Title: Ethanolamine plasmalogens in PEX3-knockout versus control human MRC-5 fibroblasts without infection

PEX3 is a peroxisomal membrane protein needed to form peroxisomes, so cells lacking it have no functional peroxisomes. Ether lipid synthesis depends on peroxisomal enzymes for its first steps. Uninfected MRC-5 lung fibroblasts with PEX3 knocked out were compared with cells carrying a non-targeting guide, using a targeted LC-MS/MS panel of ethanolamine plasmalogens.

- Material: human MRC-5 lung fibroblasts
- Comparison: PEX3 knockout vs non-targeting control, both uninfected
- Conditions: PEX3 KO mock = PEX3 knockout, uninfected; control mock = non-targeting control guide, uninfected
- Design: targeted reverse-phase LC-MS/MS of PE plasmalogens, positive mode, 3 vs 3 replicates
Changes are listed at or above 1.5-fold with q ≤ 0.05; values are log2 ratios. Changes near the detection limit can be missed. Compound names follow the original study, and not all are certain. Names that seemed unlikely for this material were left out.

Of 10 compounds compared, none was higher and 10 lower in “PEX3 KO mock” than in “control mock”.

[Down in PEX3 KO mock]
- PE P-18:1/18:1 [-1.4, 3/3 agree]
- PE P-18:0/18:1 [-1.3, 3/3 agree]
- PE P-18:0/22:6 [-1.3, 3/3 agree]
- PE P-18:0/22:5 [-1.2, 3/3 agree]
- PE P-16:0/18:1 [-1.2, 3/3 agree]
- PE P-16:0/22:6 [-1.0, 3/3 agree]
- PE P-18:0/22:4 [-0.9, 3/3 agree]
- PE P-18:1/20:4 [-0.9, 3/3 agree]
- PE P-18:0/20:4 [-0.9, 3/3 agree]
- PE P-16:0/20:4 [-0.8, 3/3 agree]

Every measured plasmalogen species is lower in the knockout, by roughly 1.7- to 2.6-fold, with larger drops for oleoyl (18:1) species than for arachidonoyl (20:4) ones. That fits reduced peroxisome-dependent ether lipid synthesis. Plasmalogens remain detectable.